Sphingosylphosphocholine

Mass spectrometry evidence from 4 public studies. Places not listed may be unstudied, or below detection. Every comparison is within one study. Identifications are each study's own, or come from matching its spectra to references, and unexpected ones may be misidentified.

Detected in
- gastric cancer cell lines (Homo sapiens): 1 study
- colorectum (Homo sapiens): 1 study
- blood serum (Mus musculus): 1 study
- longissimus dorsi muscle (Oryctolagus cuniculus): 1 study